## Fecal metabolites of lung-cancer model mice treated with gefitinib versus untreated

Mice carrying a non-small cell lung cancer model were treated with gefitinib, a small-molecule inhibitor of the EGFR tyrosine kinase, or left untreated. Feces were collected after a 12-hour fast before sacrifice. Gefitinib commonly causes gastrointestinal side effects such as diarrhoea, which can alter gut contents.

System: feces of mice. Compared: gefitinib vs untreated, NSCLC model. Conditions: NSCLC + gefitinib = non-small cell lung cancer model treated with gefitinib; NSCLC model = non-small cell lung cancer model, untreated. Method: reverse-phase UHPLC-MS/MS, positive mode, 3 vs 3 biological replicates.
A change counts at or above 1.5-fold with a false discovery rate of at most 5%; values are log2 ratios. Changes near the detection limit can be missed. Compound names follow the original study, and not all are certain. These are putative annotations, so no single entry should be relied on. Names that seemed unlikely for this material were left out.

Of 129 compounds compared, 3 were higher and 2 lower in “NSCLC + gefitinib” than in “NSCLC model”.

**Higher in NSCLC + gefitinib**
metabolite	log2_ratio	replicates_agreeing
Tauroursodeoxycholic acid	+1.8	3/3
Phenylacetylglutamine	+1.3	3/3
Cer 18:0;O2/16:0	+1.3	3/3

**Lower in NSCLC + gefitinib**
metabolite	log2_ratio	replicates_agreeing
Glycitein	-1.4	3/3
Phenylpyruvic acid	-1.3	3/3

A handful of compounds pass the test. Tauroursodeoxycholic acid and phenylacetylglutamine, a host–microbe co-metabolite of phenylalanine, are higher with gefitinib, while phenylpyruvic acid is lower. Glycitein is a soy isoflavone from chow, so its drop may reflect food intake rather than host or microbial metabolism.